== Metabolites in feces of mice with DSS-induced colitis (negative-mode LC-MS) ==

C57 mice were given dextran sulfate sodium (DSS) in their drinking water for seven days. DSS damages the colonic epithelium and causes an acute colitis resembling human ulcerative colitis. These mice received DSS without the flavonoid hispidulin, which the study tested as a treatment. Their feces were extracted with methanol and profiled by untargeted reverse-phase LC-MS in negative ion mode.

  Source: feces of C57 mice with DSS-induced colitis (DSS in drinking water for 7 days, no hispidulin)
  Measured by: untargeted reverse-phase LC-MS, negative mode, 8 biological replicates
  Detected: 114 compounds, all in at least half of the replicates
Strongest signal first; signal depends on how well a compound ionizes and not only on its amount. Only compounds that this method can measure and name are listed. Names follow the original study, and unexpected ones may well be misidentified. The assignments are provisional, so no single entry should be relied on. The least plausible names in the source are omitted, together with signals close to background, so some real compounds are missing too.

  Cholesterol sulfate
  Docosahexaenoic acid
  Stearic acid
  EPA
  Linolenic acid
  Taurine
  Hydroxyisocaproic acid
  Glutamic acid
  Galactose
  FA 18:1;O
  Indoxyl sulfate
  Daidzein
  Malic acid
  2-Hydroxy-3-methylbutyric acid
  FA 20:1
  13-HODE or 9-HODE
  Gluconic acid
  Ketoleucine
  Phenylalanine
  Indole-3-carboxaldehyde
  2-Hydroxyglutaric acid
  Phenol sulfate
  p-Cresol sulfate
  Palmitoleic acid
  PE 36:4
  LPI 18:0
  Enterolactone
  alpha-Muricholic acid
  Xanthine
  Pyroglutamic acid
  5-Aminopentanoic acid
  LPC 16:0
  N-Acetylglutamic acid
  Adenine
  Dodecanedioic acid
  2-Hydroxyisobutyric acid
  trans-4-Hydroxyproline
  PG 16:0_18:1
  Fucose
  Pantothenic acid
  PI 16:0_18:2
  3,7-Dihydroxy-12-oxocholanoic acid
  Tauro-alpha-muricholic acid
  Tryptophan
  Threonine
  PE 36:3
  Allantoin
  Aconitic acid
  1,5-Anhydroglucitol
  2-Oxoglutaric acid
  N-Acetylleucine
  Uric acid
  Citric acid
  Ribonic acid
  Succinic acid
  Glucuronic acid
  Thymidine
  Glyceric acid
  Aspartic acid
  Behenic acid
  Taurodeoxycholic acid
  Malonic acid
  Indolelactic acid
  Galactitol
  Hypoxanthine
  Alanine
  Creatine
  LPA 16:0
  PG 16:0_18:2
  Myristic acid
  N-Acetylmethionine
  Sebacic acid
  Glutamine
  Pyridoxine
  5-Acetamidovaleric acid
  N2-Acetyllysine
  5-Methylthioribose
  Heneicosanoic acid
  Threonic acid
  PI 16:0_18:1
  N-Acetylphenylalanine
  Kynurenic acid
  Lithocholic acid
  Ala-Ile
  Hippuric acid
  PI 38:4
  Urocanic acid
  LPA 18:1
  Azelaic acid
  Hexadecanedioic acid
  Pro-Phe
  Proline
  MG 18:2
  LPE 18:0
  Uridine
  Xanthurenic acid
  7-Methylguanine
  Phenylpyruvic acid
  Tetradecanedioic acid
  GABA
  N2-Acetylornithine
  5-Methyluridine
  Xylitol
  Ala-Glu
  4-Hydroxymandelic acid
  Hydrocinnamic acid
  Protocatechuic acid
  1-Methyladenosine
  N-Acetyltryptophan
  Nicotinamide
  Leu-Trp
  gamma-Glu-Val
  Biotin
  N-Acetylarginine

Cholesterol sulfate gives the strongest signal, followed by long-chain and polyunsaturated fatty acids such as docosahexaenoic acid, EPA and linolenic acid. Products of gut bacteria and host co-metabolism appear alongside them, including indoxyl sulfate, p-cresol sulfate and phenol sulfate, and so do the mouse-specific bile acid alpha-muricholic acid and its taurine conjugate. Daidzein and enterolactone most likely come from soy and plant lignans in the chow, and signal intensity in untargeted MS depends on how well a compound ionizes, so it does not directly give its amount.